**Metabolites of mouse cerebral cortex from floxed Atad3 control littermates**

Cerebral cortex was taken from young adult mice carrying a floxed Atad3 allele without the Cre driver, so ATAD3 is intact. These animals are the littermate controls for a neuron-specific Atad3 knockout. ATAD3A is an inner mitochondrial membrane AAA ATPase thought to help organise cristae. Whole tissue was profiled by untargeted liquid chromatography–tandem mass spectrometry covering polar metabolites and lipids.

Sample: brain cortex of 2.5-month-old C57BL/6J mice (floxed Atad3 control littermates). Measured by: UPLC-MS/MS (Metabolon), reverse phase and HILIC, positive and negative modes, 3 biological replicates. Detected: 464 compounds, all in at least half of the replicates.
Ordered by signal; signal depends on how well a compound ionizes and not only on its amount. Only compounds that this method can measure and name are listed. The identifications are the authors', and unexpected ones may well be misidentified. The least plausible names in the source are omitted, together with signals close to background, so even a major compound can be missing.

name,found_in
Creatine,3/3
Glutamic acid,3/3
Glutamine,3/3
Adenosine,3/3
PC 16:0_18:1,3/3
Stearic acid,3/3
Palmitic acid,3/3
N-Acetylaspartic acid,3/3
Aspartic acid,3/3
Cholesterol,3/3
Malic acid,3/3
GABA,3/3
PC 18:0_18:1,3/3
PC 16:0_16:0,3/3
Arachidonic acid,3/3
Choline,3/3
PC 16:0_20:4,3/3
Oleic acid or Vaccenic acid,3/3
PC 18:0_20:4,3/3
CAR 2:0,3/3
Nicotinamide,3/3
Glycerophosphocholine,3/3
PC 16:0_18:0,3/3
Cer 18:1;O2/18:0 (tentative),3/3
Phosphocholine,3/3
Lactic acid,3/3
PC 16:0_16:1 (tentative),3/3
PC 16:0_18:2,3/3
Taurine,3/3
Arginine,3/3
Cer 18:2;O2/18:0 (tentative),3/3
Proline,3/3
Threonic acid,3/3
SM 18:1;O2/18:0,3/3
PE 18:0_20:4,3/3
Alanine,3/3
SM 18:1;O2/24:1 or SM 18:2;O2/24:0 (tentative),3/3
Phenylalanine,3/3
Creatinine,3/3
Carnitine,3/3
Phosphate,3/3
Docosahexaenoic acid,3/3
Serine,3/3
Leucine,3/3
PE P-18:0/20:4 (tentative),3/3
myo-Inositol,3/3
Pantothenic acid,3/3
Isoleucine,3/3
DG 18:0_20:4 (tentative),3/3
Inosine,3/3
PS 18:0_18:1,3/3
AMP,3/3
LPC 16:0,3/3
PI 18:0_20:4,3/3
Adenine,3/3
PE 18:1_18:1,3/3
PE 18:0_18:1,3/3
SM 18:1;O2/18:1 or SM 18:2;O2/18:0,3/3
Threonine,3/3
Lysine,3/3
PE 16:0_18:1,3/3
Linoleic acid,3/3
Betaine,3/3
CAR 16:0,3/3
Methionine,3/3
HexCer 18:1;O2/24:1;OH (tentative),3/3
PE P-16:0/20:4 (tentative),3/3
PC 18:1_18:1,3/3
Glycine,3/3
PE P-18:0/18:1,3/3
Deoxycarnitine,3/3
2-Hydroxyglutaric acid,3/3
Urea,3/3
N-Acetylaspartylglutamic acid,3/3
PE P-18:1/18:1 (tentative),3/3
PC 18:0_18:2 (tentative),3/3
Citrulline,3/3
PE 18:1_20:4 (tentative),3/3
gamma-Glu-Glu,3/3
SM 38:1;O2 (tentative),3/3
N-Acetylglutamic acid,3/3
Asparagine,3/3
Valine,3/3
Tyrosine,3/3
PE 16:0_20:4 (tentative),3/3
FA 22:4,3/3
LPC 18:0,3/3
SM 36:0;O2 (tentative),3/3
PE P-16:0/18:1 (tentative),3/3
Dehydroascorbic acid,3/3
PC P-16:0/16:0 (tentative),3/3
Erythronic acid (tentative),3/3
HexCer 18:1;O2/18:0,3/3
Cytidine,3/3
CAR 18:1,3/3
Palmitoleic acid,3/3
Sphingosine,3/3
Pyroglutamic acid,3/3
trans-4-Hydroxyproline,3/3
gamma-Glu-Gln,3/3
Xanthine,3/3
Tryptophan,3/3
SM 34:1;O2,3/3
Pentadecanoic acid,3/3
LPE 18:0,3/3
Carnosine,3/3
SM 18:1;O2/22:0 (tentative),3/3
DG 16:0_20:4 (tentative),3/3
N-Acetylglutamine,3/3
Fumaric acid,3/3
5'-Methylthioadenosine,3/3
Hypoxanthine,3/3
PS 18:0_20:4,3/3
5-Aminopentanoic acid,3/3
GMP,3/3
Glutathione disulfide,3/3
CAR 18:0,3/3
"N6,N6,N6-Trimethyllysine",3/3
Pyroglutamine (tentative),3/3
CAR 20:4,3/3
Heptadecanoic acid,3/3
Uridine,3/3
MG 16:0,3/3
Citric acid,3/3
DG 18:0_22:6 (tentative),3/3
Cer 38:1;O2 (tentative),3/3
3-Hydroxy-3-methylglutaric acid,3/3
LPC 18:1,3/3
HexCer 18:1;O2/22:1 (tentative),3/3
PC P-16:0/18:1 (tentative),3/3
FA 20:1,3/3
PC 18:0_18:0,3/3
PC 18:2_20:4 (tentative),3/3
LPE 16:0,3/3
beta-Alanine,3/3
Guanosine,3/3
LPS 18:0 (tentative),3/3
PI 16:0_20:4 (tentative),3/3
DG 18:1_20:4 (tentative),3/3
CAR 14:0,3/3
Glycerophosphoethanolamine,3/3
DG 16:0_18:1 (tentative),3/3
LPC 16:0 (tentative),3/3
LPE 20:4 (tentative),3/3
Glyceric acid,3/3
FA 20:3,3/3
PG 16:0_18:1,3/3
Cer 18:1;O2/16:0,3/3
Arachidic acid,3/3
N-Acetylarginine,3/3
CAR 18:2 (tentative),3/3
LPE 18:1,3/3
IMP,3/3
PI 18:1_20:4 (tentative),3/3
CAR 3:0,3/3
Dihydroxyacetone phosphate,3/3
Spermidine,3/3
4-Guanidinobutanoic acid,3/3
Guanidoacetic acid,3/3
SM 41:2;O2 (tentative),3/3
Malonic acid,3/3
PE 18:1_18:2 (tentative),3/3
Oxalic acid,3/3
7-Hydroxycholesterol,3/3
Glutathione,3/3
DG 16:0_22:6 (tentative),3/3
DG 18:1_18:2,3/3
SM 37:1;O2 (tentative),3/3
CAR 16:1 (tentative),3/3
Sphingadienine (tentative),3/3
Methionine sulfoxide,3/3
FA 17:1,3/3
Glycerol,3/3
FA 22:5,3/3
1-Methylhistidine,3/3
Cysteine-glutathione disulfide,3/3
FA 20:2,3/3
PS 16:0_18:1,3/3
Uracil,3/3
Stearoyl ethanolamide,3/3
Benzoic acid,3/3
LPE P-18:0 (tentative),3/3
SM 42:3;O2 (tentative),3/3
PC 16:1_18:2 (tentative),3/3
SM 35:1;O2,3/3
Sphinganine,3/3
CMP,3/3
Pipecolic acid,3/3
DG 16:0_18:2 (tentative),3/3
MG 18:1,3/3
DG 18:1_18:1 (tentative),3/3
LPE P-16:0 (tentative),3/3
Cholest-4-en-3-one,3/3
Histidine,3/3
PC 16:0_18:3 (tentative),3/3
Pyruvic acid,3/3
3-Phosphoglyceric acid,3/3
N-Acetylneuraminic acid,3/3
1-Methylimidazoleacetic acid,3/3
PC 18:2_18:2,3/3
FA 18:3,3/3
SM 18:1;O2/24:0,3/3
Pyridoxal,3/3
Ornithine,3/3
1-Methylhistamine,3/3
HexCer 18:1;O2/23:1 (tentative),3/3
Homocarnosine,3/3
N-Acetylglucosamine or N-Acetylgalactosamine,3/3
Cer 18:2;O2/22:0 (tentative),3/3
LPI 18:0,3/3
CAR 5:0,3/3
2-Oxoglutaric acid,3/3
PE 16:0_18:0 (tentative),3/3
CAR 4:0,3/3
Cer 18:0;O2/18:0 (tentative),3/3
Caproic acid,3/3
3-Hydroxybutyrylcarnitine,3/3
5-HETE,3/3
SM 18:0;O2/16:0 (tentative),3/3
Palmitoylethanolamide,3/3
N-Acetylserine,3/3
4-Hydroxynonenal glutathione,3/3
3-Methylhistidine,3/3
Mannitol or Sorbitol,3/3
Ascorbic acid,3/3
DG 18:0_18:2 (tentative),3/3
C-Glycosyltryptophan,3/3
LPE P-18:1 (tentative),3/3
PA 16:0_18:1,3/3
Ribose 1-phosphate,3/3
FA 22:1,3/3
PG 16:0_16:0,3/3
PE 18:2_20:4 (tentative),3/3
N-Acetylasparagine,3/3
N-Acetylmethionine,3/3
PI 16:0_18:1 (tentative),3/3
Phosphoenolpyruvic acid,3/3
Trigonelline,3/3
Argininic acid (tentative),3/3
Sedoheptulose 7-phosphate,3/3
4-Hydroxyphenyllactic acid,3/3
Glucose 6-phosphate,3/3
CAR 20:1 (tentative),3/3
CAR 5:0;DC,3/3
LPI 16:0,3/3
ADMA or SDMA,3/3
Adenylosuccinic acid,3/3
UDP-N-acetylglucosamine,3/3
Cystathionine,3/3
Glycerophosphoglycerol,3/3
N-Acetylmethionine sulfoxide,3/3
Arabonic acid or Xylonic acid,3/3
12-HHTrE,3/3
CAR 6:0,3/3
Deoxycytidine,3/3
SM 18:1;O2/23:0 (tentative),3/3
PE 16:0_16:0 (tentative),3/3
2-Hydroxybutyric acid or 2-Hydroxyisobutyric acid,3/3
LPC 16:1 (tentative),3/3
Nonadecanoic acid,3/3
SM 18:2;O2/16:0 or SM 18:1;O2/16:1 (tentative),3/3
LPI 20:4 (tentative),3/3
Cysteine,3/3
Ribonic acid,3/3
ADP,3/3
Carboxyethyl-GABA,3/3
Glucose,3/3
Glutaric acid,3/3
"1,5-Anhydroglucitol",3/3
Oleoyl ethanolamide,3/3
CAR 20:3 (tentative),3/3
Aconitic acid,3/3
beta-Citrylglutamic acid,3/3
Methylmalonic acid,3/3
2-Hydroxystearic acid,3/3
2-Hydroxy-3-methylbutyric acid,3/3
CDP-ethanolamine,3/3
Orotic acid,3/3
Hypotaurine,3/3
N-Acetyltaurine,3/3
CAR 20:2 (tentative),3/3
Mead acid,3/3
Heme,3/3
Pyridoxamine 5'-phosphate,3/3
Imidazolelactic acid,3/3
CAR 3:0;DC,3/3
2-Aminoadipic acid,3/3
LPC 18:2,3/3
UDP-glucose,3/3
Methyl phosphate,3/3
1-Methyladenosine,3/3
CAR 22:4 (tentative),3/3
3-Hydroxybutyric acid,3/3
Thiamine monophosphate,3/3
HexCer 18:0;O2/18:0 (tentative),3/3
Desmosterol,3/3
EPA,3/3
LPS 18:1,3/3
Mevalonic acid 5-phosphate,3/3
N-Acetylglucosaminylasparagine,3/3
2-Hydroxyadipic acid,3/3
Hexose diphosphate,3/3
N5-Acetylornithine,3/3
gamma-Glu-Thr,3/3
Acetylglycine,3/3
LPI 18:1 (tentative),3/3
13-HODE or 9-HODE,3/3
SHexCer 18:1;O2/24:1,3/3
Arabitol or Xylitol,3/3
Ribose,3/3
HexCer 18:1;O2/16:0,3/3
Thioproline,3/3
Allantoin,3/3
2-Oxoarginine (tentative),3/3
Anserine,3/3
Glycerophosphoinositol (tentative),3/3
Guanine,3/3
DG 34:3 (tentative),3/3
Argininosuccinic acid,3/3
Phytosphingosine,3/3
Gulonic acid (tentative),3/3
Trimethylamine N-oxide,3/3
Orotidine,3/3
4-Acetamidobutanoic acid,3/3
DG 18:2_20:4 (tentative),3/3
SM 39:1;O2 (tentative),3/3
PG 18:0_18:1,3/3
3-Ureidopropionic acid,3/3
Nicotinamide riboside,3/3
UMP,3/3
S-Adenosylmethionine,3/3
UDP-galactose,3/3
DG 16:0_16:0 (tentative),3/3
N6-Carboxymethyllysine,3/3
Dimethylglycine,3/3
SM 18:1;O2/14:0 or SM 16:1;O2/16:0 (tentative),3/3
Cystine,3/3
Spermine,3/3
Thiamine,3/3
2-Methylcitric acid or Homocitric acid,3/3
Pseudouridine,3/3
Prostaglandin F2alpha,3/3
Pyridoxamine,3/3
N1-Methyl-4-pyridone-3-carboxamide,3/3
CDP-choline,3/3
Palmitoylcholine,3/3
3-Hydroxyisobutyric acid,3/3
Ophthalmic acid,3/3
Fructose,3/3
CAR 12:0,3/3
Hippuric acid,3/3
Galactonic acid,3/3
Glycerol 3-phosphate,3/3
Homoserine,3/3
Methylsuccinic acid,3/3
CAR 20:0 (tentative),3/3
gamma-Glu-Gly,2/3
GDP,3/3
Cer 18:0;O2/16:0,3/3
N-Oleoyl taurine,3/3
DG 14:0_18:1 or DG 16:0_16:1 (tentative),3/3
Phenol sulfate,3/3
Campesterol,3/3
S-Adenosylhomocysteine,3/3
Mannose 6-phosphate,3/3
Succinyladenosine,3/3
Methylguanidine,3/3
Betaine aldehyde,3/3
N-Acetylalanine,3/3
MG 18:2,3/3
gamma-Glu-Val,3/3
LPG 16:0 (tentative),3/3
Gluconic acid,3/3
Linoleoyl ethanolamide,3/3
3-Hydroxyisovaleric acid,3/3
Deoxyadenosine,3/3
N-Palmitoyltaurine,3/3
LPC 20:4 (tentative),3/3
Homoarginine,3/3
Acetylcholine,2/3
LPS 16:0 (tentative),3/3
Anandamide,3/3
LPE 18:2 (tentative),3/3
3-Methylcytidine,3/3
Ethylmalonic acid,3/3
Galactosylhydroxylysine,3/3
N-Acetylthreonine,3/3
Thymidine,3/3
LPG 18:1 (tentative),3/3
Deoxyuridine,3/3
N-Acetylhistidine,3/3
Maltotriose,3/3
MG 20:4,3/3
Uric acid,3/3
N-Arachidonoyl taurine,3/3
FAD,3/3
Acetyl-CoA,3/3
Maltose,3/3
CMP-N-acetylneuraminic acid,3/3
Ribitol,3/3
Adenosine 2'-phosphate,3/3
Prostaglandin E2,3/3
Homocitrulline,3/3
6-Phosphogluconic acid,3/3
2'-O-Methylcytidine,3/3
S-Methylcysteine,3/3
Indoxyl sulfate,3/3
N-Stearoyltaurine,3/3
Coenzyme A,3/3
CAR 22:6 (tentative),3/3
Ergothioneine,2/3
FA 22:2,3/3
Heptanoic acid,2/3
UDP-glucuronic acid,3/3
Succinylcarnitine,3/3
N-Formylmethionine,3/3
Cysteinesulfinic acid,3/3
"Cytidine 2',3'-cyclic phosphate",3/3
N-Acetylphenylalanine,3/3
S-Methylglutathione,3/3
ADP-ribose,3/3
N-Acetylglucosamine 6-phosphate,3/3
SM 18:0;O2/22:0 (tentative),2/3
N-Monomethylarginine,3/3
Saccharopine,3/3
Sedoheptulose,2/3
5-Methylcytidine,3/3
Phe-Gly,3/3
Cer 32:1;O2 (tentative),3/3
Ribulose or Xylulose,3/3
N-Acetylglucosamine 1-phosphate,3/3
3'-Dephospho-acetyl-CoA,3/3
3'-AMP,3/3
N-Glycolylneuraminic acid,3/3
NMN,3/3
N1-Methyl-2-pyridone-5-carboxamide,3/3
Indolelactic acid,3/3
"N2,N2-Dimethylguanosine",3/3
Sucrose,2/3
S-Lactoylglutathione,3/3
Ile-Gly,3/3
3-Hydroxyoctanoic acid,3/3
N-Acetylputrescine,2/3
NAD+,3/3
gamma-Glu-Leu,3/3
Xanthosine,3/3
Imidazolepropionic acid,2/3
AICAR,3/3
"Adenosine 3',5'-diphosphate",3/3
FMN,3/3
Corticosterone,3/3
Glycerophosphoserine (tentative),3/3
N-Acetyltyrosine,3/3
Erythritol,3/3
Deoxyguanosine,3/3
Dephospho-CoA,3/3
Phosphocreatine,3/3
Thiamine pyrophosphate,3/3
gamma-Glu-Ile (tentative),2/3
N-Acetylleucine,2/3
N-Acetyl-S-(3-hydroxypropyl)cysteine,2/3
4-Pyridoxic acid,2/3
MG 22:6,2/3
cAMP,2/3

Creatine, glutamate, glutamine, N-acetylaspartate and GABA rank near the top, which fits neural tissue rich in excitatory and inhibitory neurotransmitter pools and neuronal N-acetylaspartate. Membrane phosphatidylcholines, cholesterol and free fatty acids such as stearate, palmitate and arachidonate are also prominent. Adenosine and lactate can rise in the minutes after death, so their levels partly reflect how quickly the tissue was frozen.